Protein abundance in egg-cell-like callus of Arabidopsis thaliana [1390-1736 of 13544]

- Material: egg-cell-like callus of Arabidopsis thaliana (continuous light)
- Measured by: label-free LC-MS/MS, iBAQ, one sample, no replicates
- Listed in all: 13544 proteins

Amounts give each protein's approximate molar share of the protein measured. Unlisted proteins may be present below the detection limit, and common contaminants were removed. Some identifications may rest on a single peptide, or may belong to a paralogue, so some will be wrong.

- VHA-a3, V-type proton ATPase subunit a3	0.014%
- At1g68185, Ubiquitin-like superfamily protein	0.014%
- At2g33410, RRM domain-containing protein	0.014%
- XTH23, Probable xyloglucan endotransglucosylase/hydrolase protein 23	0.014%
- AHL13, AT-hook motif nuclear-localized protein 13	0.014%
- At3g17940, Aldose 1-epimerase	0.014%
- PVA12, Vesicle-associated protein 1-2	0.014%
- CSD2, Superoxide dismutase [Cu-Zn] 2, chloroplastic	0.014%
- EIF2B, Eukaryotic translation initiation factor 2 subunit beta	0.014%
- At2g35900, Mal d 1-associated protein	0.014%
- At1g52730, Serine-threonine kinase receptor-associated protein	0.014%
- PATL3, Patellin-3	0.014%
- ACP1, Acyl carrier protein 1, chloroplastic	0.014%
- At5g05670, Signal recognition particle receptor subunit beta	0.014%
- AKR4C10, Aldo-keto reductase family 4 member C10	0.014%
- ORRM2, Organelle RRM domain-containing protein 2, mitochondrial	0.014%
- At5g06110, Cell division related protein-like	0.014%
- NRS/ER, Bifunctional dTDP-4-dehydrorhamnose 3,5-epimerase/dTDP-4-dehydrorhamnose reductase	0.014%
- PYR4, Dihydroorotase, mitochondrial	0.014%
- U2B'', U2 small nuclear ribonucleoprotein B''	0.014%
- ASB2, Anthranilate synthase beta subunit 2, chloroplastic	0.014%
- CYP21-4, Peptidyl-prolyl cis-trans isomerase CYP21-4	0.014%
- XYLA, Xylose isomerase	0.014%
- PMRT15, Protein arginine N-methyltransferase 1.5	0.014%
- TFCB, Tubulin-folding cofactor B	0.014%
- MPPalpha2, Probable mitochondrial-processing peptidase subunit alpha-2, chloroplastic/mitochondrial	0.014%
- SDF2, Stromal cell-derived factor 2-like protein	0.014%
- QS, Quinolinate synthase, chloroplastic	0.014%
- At4g38930, Ubiquitin fusion degradation UFD1 family protein	0.014%
- ABCF3, ABC transporter F family member 3	0.014%
- NAGK, Acetylglutamate kinase, chloroplastic	0.014%
- MORF1, Multiple organellar RNA editing factor 1, mitochondrial	0.014%
- At5g02740, Uncharacterized protein At5g02740	0.014%
- PRL1, Protein pleiotropic regulatory locus 1	0.014%
- At1g44835, YbaK/aminoacyl-tRNA synthetase-associated domain-containing protein	0.014%
- TSN2, Ribonuclease TUDOR 2	0.014%
- TRX9, Thioredoxin H9	0.014%
- HST, Shikimate O-hydroxycinnamoyltransferase	0.014%
- CIA1, Protein CIA1	0.014%
- EMB1027, Arginine--tRNA ligase, chloroplastic/mitochondrial	0.014%
- GRF8, 14-3-3-like protein G-BOX factor 14 kappa	0.014%
- At3g13150, Pentatricopeptide repeat-containing protein At3g13150	0.014%
- HIT4, Protein HEAT INTOLERANT 4	0.014%
- At1g56580, (thale cress) hypothetical protein	0.014%
- ILL4, IAA-amino acid hydrolase ILR1-like 4	0.014%
- DRT102, DNA damage-repair/toleration protein DRT102	0.014%
- FBA4, Fructose-bisphosphate aldolase 4, cytosolic	0.014%
- OXP1, 5-oxoprolinase 1	0.014%
- SEC221, 25.3 kDa vesicle transport protein SEC22-1	0.014%
- ABCG36, ABC transporter G family member 36	0.014%
- RPL24C, Probable ribosome biogenesis protein RLP24	0.014%
- KTI5, Kunitz trypsin inhibitor 5	0.014%
- At2g16940, At2g16940	0.014%
- FUM2, Fumarate hydratase 2	0.014%
- CSP3, Cold shock domain-containing protein 3	0.014%
- At3g49470, Nascent polypeptide-associated complex subunit alpha-like protein 2	0.014%
- AGO1, Protein argonaute 1	0.014%
- SYP121, Syntaxin-121	0.014%
- AHL3, AT-hook motif nuclear-localized protein 3	0.014%
- TRM112A, Multifunctional methyltransferase subunit TRM112 homolog A	0.014%
- At1g66530, Arginine--tRNA ligase, cytoplasmic	0.014%
- PREP1, Presequence protease 1, chloroplastic/mitochondrial	0.014%
- RPN9A, 26S proteasome non-ATPase regulatory subunit 13 homolog A	0.014%
- AAK6, Adenylate kinase isoenzyme 6 homolog	0.014%
- At5g15870, glucan endo-1,3-beta-D-glucosidase	0.014%
- NIFU4, NifU-like protein 4, mitochondrial	0.014%
- IDH6, Isocitrate dehydrogenase [NAD] catalytic subunit 6, mitochondrial	0.014%
- NRPB2, DNA-directed RNA polymerase II subunit 2	0.014%
- At5g66720, Probable protein phosphatase 2C 80	0.014%
- FAX3, Protein FATTY ACID EXPORT 3, chloroplastic	0.014%
- AT1G20220	0.014%
- SSRP1, FACT complex subunit SSRP1	0.014%
- ALAAT2, Alanine aminotransferase 2, mitochondrial	0.014%
- IMPA6, Importin subunit alpha-6	0.014%
- At1g11360, UspA domain-containing protein	0.014%
- TPR3	0.014%
- U2AF35A, Splicing factor U2af small subunit A	0.014%
- CRWN4, Protein CROWDED NUCLEI 4	0.014%
- DSK2A, Ubiquitin domain-containing protein DSK2a	0.014%
- CFIS2, Pre-mRNA cleavage factor Im 25 kDa subunit 2	0.014%
- EMB2731, ER membrane protein complex subunit 8/9 homolog	0.014%
- PAL2, Phenylalanine ammonia-lyase 2	0.013%
- AT5G08540	0.013%
- JAL34, Jacalin-related lectin 34	0.013%
- At2g46540, At2g46540/F11C10.23	0.013%
- PFK3, ATP-dependent 6-phosphofructokinase 3	0.013%
- At2g45060, Alanine-tRNA ligase	0.013%
- ACLB-2, ATP-citrate synthase beta chain protein 2	0.013%
- IPP1, Isopentenyl-diphosphate Delta-isomerase I, chloroplastic	0.013%
- At1g21900, Transmembrane emp24 domain-containing protein p24delta5	0.013%
- RPS30A, Small ribosomal subunit protein eS30z/eS30y/eS30x	0.013%
- GLDP2, Glycine dehydrogenase (decarboxylating) 2, mitochondrial	0.013%
- MIC10, MICOS complex subunit MIC10	0.013%
- SC35, Serine/arginine-rich splicing factor SC35	0.013%
- RGGC, RGG repeats nuclear RNA binding protein C	0.013%
- UBC7, Ubiquitin-conjugating enzyme E2 7	0.013%
- SIP1-1, Aquaporin SIP1-1	0.013%
- HIR3, Hypersensitive-induced response protein 3	0.013%
- PUX5, Plant UBX domain-containing protein 5	0.013%
- CCR1, Cinnamoyl-CoA reductase 1	0.013%
- ACX4, Acyl-coenzyme A oxidase 4, peroxisomal	0.013%
- At5g62340, (thale cress) hypothetical protein	0.013%
- CYP19-4, Peptidyl-prolyl cis-trans isomerase CYP19-4	0.013%
- PDF1.4, Defensin-like protein 19	0.013%
- SCE1, SUMO-conjugating enzyme SCE1	0.013%
- GRF9, 14-3-3-like protein GF14 mu	0.013%
- CYP51G1, Sterol 14-demethylase	0.013%
- PAPP5, Serine/threonine-protein phosphatase 5	0.013%
- At1g01170, (thale cress) hypothetical protein	0.013%
- VCS, Enhancer of mRNA-decapping protein 4	0.013%
- HSP90-3, Heat shock protein 90-3	0.013%
- DIT2-1, Dicarboxylate transporter 2.1, chloroplastic	0.013%
- GLY3, Persulfide dioxygenase ETHE1 homolog, mitochondrial	0.013%
- HMGA, HMG-Y-related protein A	0.013%
- VLN3, Villin-3	0.013%
- At4g34215, Probable carbohydrate esterase At4g34215	0.013%
- UGT88A1, UDP-glycosyltransferase 88A1	0.013%
- PER23, Peroxidase 23	0.013%
- At2g39960, Signal peptidase complex subunit 2	0.013%
- At5g03345, Membrane magnesium transporter	0.013%
- WHY3, Single-stranded DNA-binding protein WHY3, chloroplastic	0.013%
- MAP1A, Methionine aminopeptidase 1A	0.013%
- ALY1, THO complex subunit 4A	0.013%
- TRM82	0.013%
- PRMT10, Protein arginine N-methyltransferase PRMT10	0.013%
- NUA, Nuclear-pore anchor	0.013%
- GGP1, Gamma-glutamyl peptidase 1	0.013%
- DELTA-OAT, Ornithine aminotransferase, mitochondrial	0.013%
- RPP0C, Large ribosomal subunit protein uL10x	0.013%
- At5g38830, Cysteine--tRNA ligase 2, cytoplasmic	0.013%
- TUBB8, Tubulin beta-8 chain	0.013%
- At5g15640, Mitochondrial substrate carrier family protein	0.013%
- At3g14920, Peptide N-acetyl-beta-D-glucosaminyl asparaginase amidase A N-terminal domain-containing protein	0.013%
- RBX1A, RING-box protein 1a	0.013%
- GSA2, Glutamate-1-semialdehyde 2,1-aminomutase 2, chloroplastic	0.013%
- QPT, Nicotinate-nucleotide pyrophosphorylase [carboxylating], chloroplastic	0.013%
- At1g76010, Uncharacterized protein At1g76010	0.013%
- PSL5, Probable glucan 1,3-alpha-glucosidase	0.013%
- HIR1, Hypersensitive-induced response protein 1	0.013%
- At4g12790, GPN-loop GTPase 3	0.013%
- At4g23620, Ribosomal protein L25/Gln-tRNA synthetase, anti-codon-binding domain-containing protein	0.013%
- BCAT3, Branched-chain-amino-acid aminotransferase 3, chloroplastic	0.013%
- CYP20-3, Peptidyl-prolyl cis-trans isomerase CYP20-3, chloroplastic	0.013%
- At1g23100, Protein groES	0.013%
- At3g23600, Dienelactone hydrolase domain-containing protein	0.013%
- At1g24050, At1g24050/T23E23_11	0.013%
- EIF(ISO)4G1, Eukaryotic translation initiation factor isoform 4G-1	0.013%
- AT4G29260	0.013%
- ACBP6, Acyl-CoA-binding domain-containing protein 6	0.013%
- At5g06290, 2-Cys peroxiredoxin BAS1-like, chloroplastic	0.013%
- AHL17, AT-hook motif nuclear-localized protein 17	0.013%
- IAN12, Immune-associated nucleotide-binding protein 12	0.013%
- At3g13160, Small ribosomal subunit protein mS79 (rPPR3b)	0.013%
- NUCL2, Nucleolin 2	0.013%
- SDP6, Glycerol-3-phosphate dehydrogenase SDP6, mitochondrial	0.013%
- POLA2	0.013%
- At2g03510, Expressed protein	0.013%
- AT3G24200	0.013%
- PDF1A, Peptide deformylase 1A, chloroplastic/mitochondrial	0.013%
- At2g34160, Uncharacterized protein At2g34160	0.013%
- SYNC3, Asparagine--tRNA ligase, cytoplasmic 3	0.013%
- USP, UDP-sugar pyrophosphorylase	0.013%
- SCL30A, Serine/arginine-rich SC35-like splicing factor SCL30A	0.013%
- At4g10280, (thale cress) hypothetical protein	0.013%
- HDT4, Histone deacetylase HDT4	0.013%
- CYN, Cyanate hydratase	0.013%
- CKA2, Casein kinase II subunit alpha-2	0.013%
- PGLP2, Phosphoglycolate phosphatase 2	0.013%
- DRP1C, Phragmoplastin DRP1C	0.013%
- CATHB2, Cathepsin B-like protease 2	0.013%
- At3g58140, Phenylalanine--tRNA ligase, chloroplastic/mitochondrial	0.013%
- CPK11, Calcium-dependent protein kinase 11	0.013%
- ERF1-1, Eukaryotic peptide chain release factor subunit 1-1	0.013%
- PRR1, Pinoresinol reductase 1	0.013%
- VHA-F, V-type proton ATPase subunit F	0.013%
- RPL1, Large ribosomal subunit protein uL1c	0.013%
- At1g77670, At1g77670	0.013%
- FBA1, Fructose-bisphosphate aldolase 1, chloroplastic	0.013%
- AKHSDH1, Bifunctional aspartokinase/homoserine dehydrogenase 1, chloroplastic	0.013%
- NSN1, Guanine nucleotide-binding protein-like NSN1	0.013%
- RPP1B, Large ribosomal subunit protein P1z	0.013%
- At1g28580, GDSL esterase/lipase At1g28580	0.013%
- ABH1, Nuclear cap-binding protein subunit 1	0.013%
- AIG2LB, AIG2-like protein B	0.013%
- At5g10730, NAD(P)-binding domain-containing protein	0.013%
- ECA1, Calcium-transporting ATPase 1, endoplasmic reticulum-type	0.013%
- At3g19340, Aminopeptidase (DUF3754)	0.013%
- MCM2, DNA replication licensing factor MCM2	0.013%
- RPI1, Probable ribose-5-phosphate isomerase 1	0.013%
- RFC4, Replication factor C subunit 4	0.012%
- At5g11900, Translation machinery-associated protein 22	0.012%
- At3g23300, Probable methyltransferase PMT1	0.012%
- KDSB, 3-deoxy-manno-octulosonate cytidylyltransferase, mitochondrial	0.012%
- TGD2, Protein TRIGALACTOSYLDIACYLGLYCEROL 2, chloroplastic	0.012%
- At1g76140, Prolyl endopeptidase	0.012%
- At2g44640, Expressed protein	0.012%
- SDRA, Short-chain dehydrogenase/reductase SDRA	0.012%
- TMK3, Receptor-like kinase TMK3	0.012%
- At4g16765, 2-oxoglutarate (2OG) and Fe(II)-dependent oxygenase superfamily protein	0.012%
- RANGAP2, RAN GTPase-activating protein 2	0.012%
- At1g14890, Plant invertase/pectin methylesterase inhibitor superfamily protein	0.012%
- COX5B-2, Cytochrome c oxidase subunit 5b-2, mitochondrial	0.012%
- AOX1B, Ubiquinol oxidase 1b, mitochondrial	0.012%
- ATR2, NADPH--cytochrome P450 reductase 2	0.012%
- At3g02740, Peptidase A1 domain-containing protein	0.012%
- VLN4, Villin-4	0.012%
- At3g26720, Alpha-mannosidase At3g26720	0.012%
- ERF113, Ethylene-responsive transcription factor ERF113	0.012%
- At5g12410, THUMP domain-containing protein	0.012%
- WDR5A, COMPASS-like H3K4 histone methylase component WDR5A	0.012%
- FHIT, Bifunctional bis(5'-adenosyl)-triphosphatase/adenylylsulfatase FHIT	0.012%
- At5g27430, Signal peptidase complex subunit 3B	0.012%
- At4g21660, Spliceosome associated protein-like	0.012%
- SLY1, SEC1 family transport protein SLY1	0.012%
- TIM44-2, Mitochondrial import inner membrane translocase subunit TIM44-2	0.012%
- LACS6, Long chain acyl-CoA synthetase 6, peroxisomal	0.012%
- At4g18440, Adenylosuccinate lyase	0.012%
- SKD1, Protein SUPPRESSOR OF K(+) TRANSPORT GROWTH DEFECT 1	0.012%
- At1g08370, mRNA-decapping enzyme-like protein	0.012%
- NADP-ME1, NADP-dependent malic enzyme 1	0.012%
- RH7, DEAD-box ATP-dependent RNA helicase 7	0.012%
- ECT2, YTH domain-containing protein ECT2	0.012%
- HOL1, Thiocyanate methyltransferase 1	0.012%
- CKA4, Casein kinase II subunit alpha-4, chloroplastic	0.012%
- ARF3, ADP-ribosylation factor 3	0.012%
- At5g58090, Glucan endo-1,3-beta-glucosidase 6	0.012%
- At3g15180, ARM repeat superfamily protein	0.012%
- At5g24840, tRNA (guanine-N(7)-)-methyltransferase	0.012%
- P2, NADP-dependent alkenal double bond reductase P2	0.012%
- SMT2, 24-methylenesterol C-methyltransferase 2	0.012%
- RABF1, Ras-related protein RABF1	0.012%
- AOX1A, Ubiquinol oxidase 1a, mitochondrial	0.012%
- At2g44310, (thale cress) hypothetical protein	0.012%
- TOM6, Mitochondrial import receptor subunit TOM6 homolog	0.012%
- PGIC, Glucose-6-phosphate isomerase, cytosolic	0.012%
- PYD2, Dihydropyrimidinase	0.012%
- ABA2, Xanthoxin dehydrogenase	0.012%
- CCT6A, T-complex protein 1 subunit zeta 1	0.012%
- GRXS17, Monothiol glutaredoxin-S17	0.012%
- At3g30841, Metalloenzyme domain-containing protein	0.012%
- At5g47890, NADH dehydrogenase [ubiquinone] 1 alpha subcomplex subunit 2	0.012%
- NSP1, Thiohydroximate-O-sulfate sulfur/sulfate-lyase (nitrile-forming) NSP1	0.012%
- At5g64270, Nuclear protein-like	0.012%
- ACX3, Acyl-coenzyme A oxidase 3, peroxisomal	0.012%
- RECA, DNA repair protein recA homolog 1, chloroplastic	0.012%
- At2g38710, Uncharacterized protein At2g38710	0.012%
- ABCC3, ABC transporter C family member 3	0.012%
- EBS, Chromatin remodeling protein EBS	0.012%
- QQT2, GPN-loop GTPase QQT2	0.012%
- CLPC2, Chaperone protein ClpC2, chloroplastic	0.012%
- ILA, Protein ILITYHIA	0.012%
- PFP-ALPHA1, Pyrophosphate--fructose 6-phosphate 1-phosphotransferase subunit alpha 1	0.012%
- AT4G38350	0.012%
- At3g07470, DUF538 family protein	0.012%
- SAR1B, Small COPII coat GTPase SAR1B	0.012%
- GSTU7, Glutathione S-transferase U7	0.012%
- SEC31B, Protein transport protein SEC31 homolog B	0.012%
- RABA4A, Ras-related protein RABA4a	0.012%
- NFD2, Protein NUCLEAR FUSION DEFECTIVE 2	0.012%
- At4g11060, Single-stranded DNA-binding protein, mitochondrial	0.012%
- EIF2A, Eukaryotic translation initiation factor 2 subunit alpha	0.012%
- AATP1, ADP,ATP carrier protein 1, chloroplastic	0.012%
- PFP-ALPHA2, Pyrophosphate--fructose 6-phosphate 1-phosphotransferase subunit alpha 2	0.012%
- At1g29370, GBF-interacting protein 1 N-terminal domain-containing protein	0.012%
- FAH, Fumarylacetoacetase	0.012%
- ATG3, Autophagy-related protein 3	0.012%
- AAE7, Acetate/butyrate--CoA ligase AAE7, peroxisomal	0.012%
- At2g47970, NPL4-like protein 2	0.012%
- PKP3, Plastidial pyruvate kinase 3, chloroplastic	0.012%
- OST1A, Dolichyl-diphosphooligosaccharide--protein glycosyltransferase subunit 1A	0.012%
- At2g29340, Tropinone reductase homolog At2g29340	0.012%
- GET3A, ATPase GET3A	0.012%
- RPL7A, Large ribosomal subunit protein uL30z	0.012%
- GSDA, Guanosine deaminase	0.012%
- RRP41L, Exosome complex component RRP41-like	0.012%
- APS2, ATP sulfurylase 2	0.012%
- SMD3A, Small nuclear ribonucleoprotein SmD3a	0.012%
- ACER, Alkaline ceramidase	0.012%
- AT1G74910	0.012%
- AE7, Protein AE7	0.012%
- LSM5, Sm-like protein LSM5	0.012%
- AARE, Acylamino-acid-releasing enzyme	0.012%
- SUFE1, SufE-like protein 1, chloroplastic/mitochondrial	0.012%
- At5g23250, Succinate--CoA ligase [ADP-forming] subunit alpha-2, mitochondrial	0.012%
- FTSH4, ATP-dependent zinc metalloprotease FTSH 4, mitochondrial	0.012%
- At5g19860, Uncharacterized protein	0.012%
- UAH, Ureidoglycolate hydrolase	0.012%
- At4g15770, At4g15770	0.012%
- RABA1E, Ras-related protein RABA1e	0.012%
- CB5-A, Cytochrome b5 isoform A	0.012%
- At1g65270, ER membrane protein complex subunit 10	0.012%
- AT4G38810	0.012%
- RH8, DEAD-box ATP-dependent RNA helicase 8	0.012%
- MEFG2, Elongation factor G-2, mitochondrial	0.012%
- FLA7, Fasciclin-like arabinogalactan protein 7	0.011%
- DJ1B, Protein DJ-1 homolog B	0.011%
- At2g38770, Uncharacterized protein At2g38770	0.011%
- AT3G59820	0.011%
- GB210, Nuclear pore complex protein GP210	0.011%
- AT5G65760	0.011%
- LTA2, Dihydrolipoyllysine-residue acetyltransferase component 4 of pyruvate dehydrogenase complex, chloroplastic	0.011%
- At2g37020, Translin family protein	0.011%
- NUP155, Nuclear pore complex protein NUP155	0.011%
- AT5G16660	0.011%
- UBA2C, UBP1-associated protein 2C	0.011%
- At5g28040, Probable transcription factor At5g28040	0.011%
- At1g33490, E3 ubiquitin-protein ligase	0.011%
- At1g79390, (thale cress) hypothetical protein	0.011%
- MORF9, Multiple organellar RNA editing factor 9, chloroplastic	0.011%
- At5g11560, ER membrane protein complex subunit 1	0.011%
- ACX2, Acyl-coenzyme A oxidase 2, peroxisomal	0.011%
- At3g58660, (thale cress) hypothetical protein	0.011%
- CPK5, Calcium-dependent protein kinase 5	0.011%
- ISU1, Iron-sulfur cluster assembly protein 1	0.011%
- PER71, Peroxidase 71	0.011%
- TIM17-2, Mitochondrial import inner membrane translocase subunit TIM17-2	0.011%
- At5g62930, GDSL esterase/lipase At5g62930	0.011%
- At4g39010, Endoglucanase 24	0.011%
- At5g53230, KIB1-4 beta-propeller domain-containing protein	0.011%
- BRO1, Vacuolar-sorting protein BRO1	0.011%
- MCM4, DNA replication licensing factor MCM4	0.011%
- At5g62290, Chloride conductance regulatory protein ICln	0.011%
- VIK, Serine/threonine-protein kinase VIK	0.011%
- PVA11, Vesicle-associated protein 1-1	0.011%
- DHDPS2, 4-hydroxy-tetrahydrodipicolinate synthase 2, chloroplastic	0.011%
- TOM20-3, Mitochondrial import receptor subunit TOM20-3	0.011%
- PERK1, Proline-rich receptor-like protein kinase PERK1	0.011%
- NUDT7, Nudix hydrolase 7	0.011%
- PLA2-ALPHA, Phospholipase A2-alpha	0.011%
- At1g16870, Small ribosomal subunit protein mS29	0.011%
- PPR336, Small ribosomal subunit protein mS86 (rPPR1)	0.011%
- TPR2, Topless-related protein 2	0.011%
- PP2A1, Serine/threonine-protein phosphatase PP2A-1 catalytic subunit	0.011%
- At3g15590, Pentatricopeptide repeat-containing protein At3g15590, mitochondrial	0.011%
- At5g55530, (thale cress) hypothetical protein	0.011%
- TOPP1, Serine/threonine-protein phosphatase PP1 isozyme 1	0.011%
- TRXM2, Thioredoxin M2, chloroplastic	0.011%
- PAE2, Proteasome subunit alpha type-5-B	0.011%
- AKR4C8, Aldo-keto reductase family 4 member C8	0.011%
- PHT1-4, Inorganic phosphate transporter 1-4	0.011%
- ATG8A, Autophagy-related protein 8a	0.011%
- GLX2-4, Probable hydroxyacylglutathione hydrolase 2, chloroplastic	0.011%
- At5g53850, Probable bifunctional methylthioribulose-1-phosphate dehydratase/enolase-phosphatase E1	0.011%
- CP29B, RNA-binding protein CP29B, chloroplastic	0.011%
- At2g18770, Signal recognition particle receptor subunit beta	0.011%
- At5g01010, Uncharacterized protein At5g01010	0.011%
- TIC32, Short-chain dehydrogenase TIC 32, chloroplastic	0.011%